Title: Lipids and acylcarnitines in bone marrow aspirate plasma of rhesus macaques at the first sampling point of a Plasmodium knowlesi infection study

Bone marrow was aspirated from the iliac crest of rhesus macaques infected with Plasmodium knowlesi sporozoites, and the cell-free plasma fraction was separated by centrifugation. These samples come from the first of five scheduled time points. A targeted kit measured phosphatidylcholines, lysophosphatidylcholines, sphingomyelins and acylcarnitines by flow-injection tandem mass spectrometry.

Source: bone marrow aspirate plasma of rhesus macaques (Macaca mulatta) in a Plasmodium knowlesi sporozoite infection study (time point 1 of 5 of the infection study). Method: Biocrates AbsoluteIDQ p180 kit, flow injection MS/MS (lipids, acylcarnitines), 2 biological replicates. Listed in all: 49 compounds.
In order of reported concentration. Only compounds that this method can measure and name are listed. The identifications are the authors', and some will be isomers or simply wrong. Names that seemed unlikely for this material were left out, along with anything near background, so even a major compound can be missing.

* PC 34:2
* PC 36:2
* PC 34:1
* PC 36:3
* PC 36:4
* PC 38:4
* LPC 16:0
* PC 38:6
* Carnitine
* LPC 18:2
* PC 36:1
* PC 40:6
* PC 38:3
* PC 38:5
* PC O-36:2
* CAR 2:0
* LPC 18:1
* PC O-38:5
* PC O-38:4
* PC 40:5
* PC O-36:4
* PC 32:0
* PC 34:3
* PC O-34:2
* PC O-36:5
* PC O-38:6
* PC O-36:3
* PC 36:5
* PC O-34:1
* PC 36:0
* PC O-36:1
* LPC 20:4
* PC 40:4
* PC 32:1
* PC O-32:1
* PC 30:0
* PC 32:2
* LPC 17:0
* LPC 20:3
* LPC 16:1
* PC O-34:0
* CAR 3:0
* PC 34:4
* CAR 5:0
* CAR 6:0 or CAR 4:1;DC
* CAR 16:0
* CAR 14:1
* CAR 18:0
* CAR 18:2

PC 34:2 and PC 36:2 together stand well above all other species, followed by further PCs and LPC 16:0. Marrow aspirates inevitably contain peripheral blood, so this fluid is part marrow interstitial fluid and part blood plasma.